Small molecules in unstimulated saliva from healthy human adults

Healthy adults served as the control group in a study seeking salivary markers of reflux esophagitis, a condition in which stomach contents damage the lining of the esophagus. Unstimulated saliva was collected by swab in the fasting state in mid-morning, after a mouth rinse and an hour without food, drink or smoking. The saliva was cleared of proteins with acetonitrile and analysed by untargeted reverse-phase liquid chromatography–mass spectrometry in positive and negative ion modes.

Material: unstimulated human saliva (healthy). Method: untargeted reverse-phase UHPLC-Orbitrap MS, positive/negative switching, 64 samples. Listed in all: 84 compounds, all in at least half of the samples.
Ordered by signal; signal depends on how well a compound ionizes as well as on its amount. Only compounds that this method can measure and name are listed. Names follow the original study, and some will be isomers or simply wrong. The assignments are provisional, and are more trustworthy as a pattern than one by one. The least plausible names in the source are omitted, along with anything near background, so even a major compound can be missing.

  Uric acid
  Oleic acid
  Uracil
  9,10-DiHOME
  5-Aminopentanoic acid
  Choline
  CAR 10:0
  Methionine
  Indole-3-acetic acid
  Proline
  Paraxanthine
  Succinic acid
  Pro-Leu
  Linoleic acid
  Hypoxanthine
  Fumaric acid
  Urocanic acid
  Carnitine
  Creatine
  Azelaic acid
  Val-Phe
  Pyroglutamic acid
  Guanine
  Taurine
  Indolelactic acid
  Histidine
  Spermidine
  3-Hydroxy-3-methylglutaric acid
  Nicotinamide
  Nicotinic acid
  Phenylalanine
  4-Hydroxyphenylacetic acid
  2-Hydroxyglutaric acid
  Thymine
  Phenyllactic acid
  Theobromine
  CAR 16:0
  CAR 6:0
  3,7-Dimethyluric acid
  2-Oxoglutaric acid
  N-Acetylneuraminic acid
  Lysine
  CAR 2:0
  Citric acid
  FA 20:2
  4-Hydroxybenzoic acid
  Arginine
  Malic acid
  12,13-DiHOME
  Spermine
  Tyrosine
  13-HODE
  Palmitoleic acid
  Gly-Leu
  CAR 3:0
  Gly-Pro
  4-Hydroxyphenyllactic acid
  N-Acetylputrescine
  Cytosine
  Val-Pro
  Histamine
  1,5-Anhydroglucitol
  Tryptophan
  Stearic acid
  Adenine
  Leu-Pro
  Uridine
  Docosahexaenoic acid
  Adenosine
  Thymidine
  GMP
  Isoleucine
  N8-Acetylspermidine
  Glutamic acid
  Deoxyadenosine
  Ornithine
  Sphingosine
  Cortisol
  Dihomo-gamma-linolenic acid
  Cortisone
  Glutamine
  Trigonelline
  2-Oxobutanoic acid
  Caffeine

Uric acid, the main small-molecule antioxidant in saliva, gives the strongest signal. Several compounds likely come from oral bacteria, such as 5-aminopentanoic acid from lysine breakdown and indole-3-acetic acid from tryptophan. Methylxanthines from coffee, tea or chocolate and their breakdown products appear as well, including caffeine, theobromine, paraxanthine and 3,7-dimethyluric acid. Because response differs strongly between compounds in electrospray ionization, intensity ranks across different compounds only loosely reflect their relative amounts.